Phosphatidylcholines, lysophosphatidylcholines and acylcarnitines in rhesus macaque blood plasma at the first time point of a Plasmodium knowlesi infection study

Rhesus macaques were inoculated intravenously with Plasmodium knowlesi sporozoites, a simian malaria parasite that also infects humans. Their blood plasma was sampled at set time points through the acute primary infection. Lipids and carnitines were quantified with a targeted commercial kit that uses flow-injection tandem mass spectrometry. This method reports each phosphatidylcholine only as a total carbon and double-bond count, so isomers are not resolved.

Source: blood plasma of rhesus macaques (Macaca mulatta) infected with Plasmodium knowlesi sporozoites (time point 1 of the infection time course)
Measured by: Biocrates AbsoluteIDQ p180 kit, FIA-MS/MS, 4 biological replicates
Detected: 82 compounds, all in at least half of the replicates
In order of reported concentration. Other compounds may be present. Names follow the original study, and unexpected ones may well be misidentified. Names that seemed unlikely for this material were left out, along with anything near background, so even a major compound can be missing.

1. PC 34:2
2. PC 36:2
3. PC 34:1
4. PC 36:4
5. PC 36:3
6. LPC 16:0
7. PC 38:4
8. PC 38:6
9. Carnitine
10. PC 40:6
11. PC 38:5
12. LPC 18:2
13. PC 38:3
14. PC 36:1
15. PC O-38:5
16. LPC 18:1
17. PC O-36:2
18. PC O-38:4
19. PC O-36:5
20. CAR 2:0
21. PC 40:5
22. PC O-36:4
23. PC 32:0
24. PC O-38:6
25. PC 34:3
26. PC 36:5
27. PC O-34:2
28. PC O-40:6
29. PC O-36:3
30. PC 38:0
31. PC 36:0
32. PC O-34:3
33. PC O-34:1
34. PC O-40:5
35. PC 32:1
36. LPC 20:4
37. PC O-36:1
38. PC 40:4
39. PC O-38:3
40. PC O-38:2
41. PC O-40:4
42. PC O-32:1
43. PC 32:2
44. PC O-38:0
45. LPC 17:0
46. PC 30:0
47. LPC 20:3
48. LPC 16:1
49. PC O-42:5
50. PC 38:1
51. PC O-34:0
52. PC O-36:0
53. PC O-40:1
54. PC 42:5
55. PC 36:6
56. PC 34:4
57. CAR 3:0
58. PC O-38:1
59. PC 40:1
60. PC O-40:3
61. PC 42:6
62. PC O-32:2
63. LPC 26:0
64. PC 40:3
65. PC O-40:2
66. LPC 24:0
67. PC O-44:6
68. PC 40:2
69. PC O-30:1
70. PC O-42:4
71. PC 42:2
72. PC O-44:5
73. PC 32:3
74. PC O-30:0
75. PC 42:4
76. CAR 5:0
77. PC 30:2
78. PC O-44:4
79. CAR 16:0
80. CAR 3:0;O2 or CAR 4:0;O
81. CAR 14:1
82. CAR 18:2

Diacyl phosphatidylcholines with 34 and 36 carbons, mainly PC 34:2 and PC 36:2, dominate the list. LPC 16:0 is the leading lysophosphatidylcholine, and free carnitine and acetylcarnitine (CAR 2:0) lead the carnitine pool. Ether-linked (PC O-) species form a smaller series throughout.